# Serum metabolites in aged female mice on 8-hour time-restricted feeding versus free feeding

Female C57BL/6J mice were kept from 61 weeks of age for 26 weeks on either free access to chow or unlimited chow available only from 8:30 AM to 4:30 PM, during the light phase. The time-restricted mice were fasted overnight before serum collection, while the freely fed mice were not.

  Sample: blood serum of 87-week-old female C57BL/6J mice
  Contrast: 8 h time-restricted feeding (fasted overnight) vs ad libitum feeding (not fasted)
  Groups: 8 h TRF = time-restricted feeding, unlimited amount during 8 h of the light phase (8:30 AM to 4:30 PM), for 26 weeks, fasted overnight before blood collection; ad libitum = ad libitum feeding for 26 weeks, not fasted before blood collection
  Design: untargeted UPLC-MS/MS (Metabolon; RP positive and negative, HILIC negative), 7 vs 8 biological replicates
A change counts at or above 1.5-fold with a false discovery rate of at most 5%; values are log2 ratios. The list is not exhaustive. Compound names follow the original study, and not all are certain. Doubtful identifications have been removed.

Of 760 compounds compared, 54 were higher and 45 lower in “8 h TRF” than in “ad libitum”.

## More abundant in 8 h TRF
  3-Hydroxybutyrylglycine (tentative)  +3.2, 7/7 agree
  2-Butenoylglycine  +2.6, 7/7 agree
  3-Hydroxybutyric acid  +2.3, 7/7 agree
  4-Hydroxybutyric acid  +2.2, 7/7 agree
  3-Hydroxyoctanoylglycine  +2.0, 7/7 agree
  Malonic acid  +1.9, 7/7 agree
  trans-2-Hexenoylglycine  +1.8, 7/7 agree
  3-Methylcrotonylglycine  +1.8, 7/7 agree
  Acetoacetic acid  +1.7, 7/7 agree
  Isovalerylglycine  +1.6, 7/7 agree
  3-Hydroxyadipic acid  +1.6, 7/7 agree
  Hexanoylglycine  +1.6, 7/7 agree
  2-Methylbutyrylglycine  +1.6, 7/7 agree
  Butyrylglycine  +1.4, 7/7 agree
  PE 18:1_18:2 (tentative)  +1.4, 6/7 agree
  Capryloylglycine  +1.4, 7/7 agree
  Acetylglycine  +1.3, 7/7 agree
  Phenyl glucuronide  +1.3, 7/7 agree
  CAR 4:0;OH  +1.3, 7/7 agree
  FA 16:3  +1.3, 7/7 agree
  Palmitoleic acid  +1.2, 7/7 agree
  Propionylglycine  +1.2, 7/7 agree
  4-Methylhexanoylglycine  +1.2, 7/7 agree
  Isocaproylglycine  +1.1, 7/7 agree
  PE 16:0_18:2  +1.1, 6/7 agree
  Myristic acid  +1.0, 7/7 agree
  Stearidonic acid  +1.0, 7/7 agree
  Phenol sulfate  +1.0, 7/7 agree
  3-Hydroxyisobutyric acid  +1.0, 5/5 agree
  Picolinic acid  +0.9, 7/7 agree
  FA 18:3  +0.9, 7/7 agree
  13-HODE or 9-HODE  +0.9, 7/7 agree
  FA 16:2  +0.9, 7/7 agree
  8-Hydroxyoctanoic acid  +0.9, 7/7 agree
  Valerylglycine  +0.9, 7/7 agree
  LPA 18:2 (tentative)  +0.9, 4/4 agree
  Lauric acid  +0.8, 7/7 agree
  PE 18:1_20:4 (tentative)  +0.8, 5/5 agree
  PE 16:0_22:6 (tentative)  +0.8, 7/7 agree
  PE 16:0_20:4 (tentative)  +0.8, 7/7 agree
  FA 16:1;DC (tentative)  +0.8, 7/7 agree
  CAR 6:0;DC  +0.7, 7/7 agree
  Mevalonic acid  +0.7, 7/7 agree
  16-Hydroxyhexadecanoic acid  +0.7, 7/7 agree
  3-Hydroxysebacic acid  +0.7, 7/7 agree
  3-Hydroxystearic acid  +0.7, 7/7 agree
  FA 10:1  +0.7, 7/7 agree
  Nicotinamide  +0.7, 7/7 agree
  CAR 18:1;OH  +0.7, 7/7 agree
  CAR 16:0;OH  +0.6, 7/7 agree
  FA 17:1  +0.6, 7/7 agree
  Isoleucine  +0.6, 7/7 agree
  PI 16:0_18:2  +0.6, 7/7 agree
  3-Hydroxyhexadecanoic acid  +0.6, 7/7 agree

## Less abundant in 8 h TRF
  Daidzein sulfate  -4.3, 6/6 agree
  Genistein sulfate (tentative)  -4.1, 5/5 agree
  Glycitein sulfate  -2.3, 2/2 agree
  Oxindole-3-acetic acid  -1.9, 7/7 agree
  2-Aminophenol sulfate  -1.7, 7/7 agree
  Salicylic acid  -1.7, 7/7 agree
  Pyruvic acid  -1.6, 7/7 agree
  Imidazolepropionic acid  -1.5, 7/7 agree
  CAR 22:6 (tentative)  -1.5, 7/7 agree
  Gentisic acid  -1.4, 6/6 agree
  Equol glucuronide  -1.3, 7/7 agree
  CAR 22:5 (tentative)  -1.3, 7/7 agree
  2-Aminoheptanoic acid  -1.2, 7/7 agree
  Hydrocinnamic acid  -1.2, 7/7 agree
  N2-Acetyl-N6,N6-dimethyllysine  -1.1, 7/7 agree
  N,N-Dimethylalanine  -1.1, 7/7 agree
  1-Carboxyethyltyrosine  -1.1, 6/6 agree
  Hippuric acid  -1.0, 7/7 agree
  Phenylpyruvic acid  -0.9, 7/7 agree
  gamma-Glu-Ala  -0.9, 7/7 agree
  Indoleacrylic acid  -0.9, 7/7 agree
  PC 18:0_18:0  -0.9, 6/7 agree
  4-Methylcatechol sulfate  -0.8, 6/7 agree
  Thiamine  -0.8, 6/6 agree
  Ergothioneine  -0.8, 7/7 agree
  1-Carboxyethylphenylalanine  -0.8, 6/7 agree
  Betonicine  -0.8, 7/7 agree
  Homoarginine  -0.8, 5/6 agree
  2-Hydroxy-4-(methylthio)butanoic acid  -0.8, 7/7 agree
  2-(4-Hydroxyphenyl)propionic acid  -0.8, 7/7 agree
  gamma-Glu-Lys  -0.8, 7/7 agree
  Trigonelline  -0.8, 7/7 agree
  Sphinganine  -0.7, 6/6 agree
  Equol sulfate  -0.7, 7/7 agree
  Malic acid  -0.7, 7/7 agree
  2-Oxoglutaric acid  -0.7, 7/7 agree
  Fumaric acid  -0.7, 7/7 agree
  4-Guanidinobutanoic acid  -0.7, 6/7 agree
  gamma-Glu-Met  -0.6, 7/7 agree
  gamma-Glu-Ser  -0.6, 7/7 agree
  Mannitol or Sorbitol  -0.6, 6/7 agree
  2-Hydroxydecanedioic acid  -0.6, 7/7 agree
  N-Acetylarginine  -0.6, 7/7 agree
  Stachydrine  -0.6, 6/7 agree
  Lysine  -0.6, 7/7 agree

Ketone bodies, acylglycines and free medium- and long-chain fatty acids are higher in the time-restricted mice. Soy isoflavone sulfates, salicylic acid and other diet-derived phenolics are lower, reflecting the freely fed mice's recent food intake. Part of the difference stems from the overnight fast applied only to the time-restricted group.